**Lipid mediators in mouse bronchoalveolar lavage fluid 5 days after influenza X31 infection compared with mock infection**

C57BL/6 mice were infected with 200,000 PFU of the reassortant influenza A strain X31, and airway lavage fluid collected 5 days later was compared with that of PBS-treated mice sampled at day 13. A targeted LC-MS/MS panel quantified free polyunsaturated fatty acids and oxylipins from the cyclooxygenase, lipoxygenase and cytochrome P450 pathways.

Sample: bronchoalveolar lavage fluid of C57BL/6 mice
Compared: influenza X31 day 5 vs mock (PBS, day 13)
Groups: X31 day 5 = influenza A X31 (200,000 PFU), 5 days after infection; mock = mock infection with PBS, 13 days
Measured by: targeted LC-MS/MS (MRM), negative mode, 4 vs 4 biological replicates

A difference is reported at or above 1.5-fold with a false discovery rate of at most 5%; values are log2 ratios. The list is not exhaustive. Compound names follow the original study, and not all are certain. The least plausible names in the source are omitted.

Of 64 compounds tested, 30 were higher and 2 lower in “X31 day 5” than in “mock”.

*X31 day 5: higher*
Adrenic acid: +4.1, 4/4 agree; 5-oxoETE: +3.8, 4/4 agree; 19,20-DiHDPA: +3.6, 4/4 agree; 11-HDoHE: +3.3, 4/4 agree; 5,6-EET: +3.0, 4/4 agree; Arachidonic acid: +2.9, 4/4 agree; 12-HHTrE: +2.8, 4/4 agree; 11-HETE: +2.7, 4/4 agree; 10-HDoHE: +2.7, 4/4 agree; 18-HETE: +2.6, 4/4 agree.
16-HDoHE: +2.3, 4/4 agree; 13,14-Dihydro-15-keto-PGE2: +2.3, 4/4 agree; Prostaglandin J2: +2.2, 4/4 agree; 14,15-EET: +2.2, 4/4 agree; 15-HETE: +2.1, 4/4 agree; 4-HDoHE: +2.0, 4/4 agree; 11,12-DiHETrE: +2.0, 4/4 agree; 13-HDoHE: +2.0, 4/4 agree; 8-HETE: +1.9, 4/4 agree; tetranor-12R-HETE: +1.9, 4/4 agree.
15-HETrE: +1.8, 4/4 agree; Prostaglandin E2: +1.7, 4/4 agree; LTE4: +1.6, 4/4 agree; 19(20)-EpDPE: +1.6, 4/4 agree; 14,15-DiHETrE: +1.5, 4/4 agree; 5-HETE: +1.5, 4/4 agree; 11,12-EET: +1.4, 4/4 agree; 8,9-DiHETrE: +1.3, 4/4 agree; Prostaglandin F2alpha: +1.1, 4/4 agree; 9,10-EpOME: +1.0, 4/4 agree.

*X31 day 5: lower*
LTC4: -2.3, 4/4 agree; HXB3: -1.3, 4/4 agree.

Besides arachidonic and adrenic acids, the increases include cytochrome P450 epoxides and their diols (5,6-, 11,12- and 14,15-EET; 11,12- and 14,15-DiHETrE) and several DHA-derived hydroxides (11-, 10-, 16-, 4- and 13-HDoHE). LTC4 and HXB3 are lower than in mock lavage. Cell influx and vascular leak into the airways accompany infection and contribute to lavage content.